Methyl tridecanoate

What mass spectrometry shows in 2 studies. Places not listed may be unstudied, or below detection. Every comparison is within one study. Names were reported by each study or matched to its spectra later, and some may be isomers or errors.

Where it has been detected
• sebum (Homo sapiens) [1 study]

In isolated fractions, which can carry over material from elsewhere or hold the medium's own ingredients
• adipocytes, culture medium (Mus musculus) [1 study]

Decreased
• Zeb1 overexpression vs control, in adipocytes after co-culture with breast cancer cells [culture medium of mouse 3T3-derived cancer-associated adipocytes previously co-cultured with EO771 breast cancer cells]: 2.5-fold (n=6)
• Zeb1 overexpression vs control [culture medium of mouse 3T3-derived adipocytes previously co-cultured with EO771 breast cancer cells]: 2.6-fold (n=3)
• Zeb1 overexpression vs control, both with A939572 [culture medium of mouse 3T3-derived adipocytes previously co-cultured with EO771 breast cancer cells]: 2.5-fold (n=3)